## Polar metabolites detected in mouse bone marrow-derived macrophages by HILIC LC-MS

Bone marrow cells from mice were differentiated into macrophages over a week in medium containing L929-conditioned medium, a source of M-CSF. The cells came from control mice and from mice lacking ATP citrate lyase (Acly) in myeloid cells, and were either left unstimulated or stimulated with bacterial lipopolysaccharide (LPS) for 24 hours. Acly cleaves citrate exported from mitochondria into acetyl-CoA, which feeds fatty acid and cholesterol synthesis and histone acetylation. Washed cells were quenched in cold methanol/water, and the polar phase was analysed by hydrophilic interaction chromatography with negative-mode mass spectrometry.

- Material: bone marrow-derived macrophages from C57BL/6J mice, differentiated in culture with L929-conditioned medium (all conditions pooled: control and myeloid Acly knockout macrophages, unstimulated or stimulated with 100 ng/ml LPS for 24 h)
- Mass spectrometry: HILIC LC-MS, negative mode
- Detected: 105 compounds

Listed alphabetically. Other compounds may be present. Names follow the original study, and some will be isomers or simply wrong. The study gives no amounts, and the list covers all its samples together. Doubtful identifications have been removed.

- 2-Aminoadipic acid
- 2-Hydroxybutyric acid
- 2-Hydroxyglutaric acid
- 2-Phosphoglyceric acid
- 3-Phosphoglyceric acid
- 3-Ureidopropionic acid
- 6-Phospho-2-dehydrogluconic acid
- 6-Phosphogluconic acid
- 6-Phosphogluconolactone
- Acetyl-CoA
- Aconitic acid
- Adenine
- Adenosine
- ADP
- ADP-ribose
- AICAR
- Alanine
- Allantoin
- AMP
- Arginine
- Asparagine
- Aspartic acid
- ATP
- beta-Alanine
- CDP
- CDP-ethanolamine
- Citric acid
- Citrulline
- CMP
- Coenzyme A
- Creatine
- Creatinine
- CTP
- Cystathionine
- Cysteine
- Cystine
- dAMP
- Dihydroxyacetone phosphate
- Erythrose 4-phosphate
- FAD
- Folic acid
- Fructose 1,6-bisphosphate
- Fumaric acid
- GDP
- Glucose
- Glucose 6-phosphate
- Glutamic acid
- Glutamine
- Glutathione
- Glutathione disulfide
- Glyceric acid
- Glycerol 2-phosphate
- Glycerol 3-phosphate
- Glycerophosphoinositol
- GMP
- GTP
- Hexose phosphate
- Homocystine
- Hydroxyphenyllactic acid
- Hypoxanthine
- IMP
- Inosine
- Isoleucine
- Kynurenic acid
- Kynurenine
- Lactic acid
- Leucine
- Lysine
- Malic acid
- Malonic acid
- Methionine
- N-Acetylglutamic acid
- NAD+
- NADH
- NADP+
- NADPH
- Ophthalmic acid
- Ornithine
- Pantothenic acid
- Phenylalanine
- Phosphocreatine
- Phosphoenolpyruvic acid
- Phosphoethanolamine
- Phosphoribosyl formamidocarboxamide
- Proline
- Pyruvic acid
- Ribose
- Sedoheptulose
- Sedoheptulose 7-phosphate
- Serine
- Succinic acid
- Taurine
- Threonine
- Tryptophan
- Tyrosine
- UDP
- UDP-HexNAc
- UDP-hexose
- Uracil
- Uric acid
- Uridine
- UTP
- Valine
- Xanthine
- Xylulose 5-phosphate

The detected compounds cover glycolysis and the pentose phosphate pathway, TCA cycle acids such as citrate, aconitate, succinate, fumarate and malate, and nucleotides with their precursors. Redox cofactors (NAD+, NADH, NADP+, NADPH, FAD), glutathione in both reduced and oxidized forms, and coenzyme A and acetyl-CoA were also detected. The list shows only what was detected, with no amounts, and reflects a method aimed at polar central-carbon metabolism, so lipids and other nonpolar compounds are outside its scope. The replicates were technical repeats of macrophage cultures from pooled mice, not independent animals.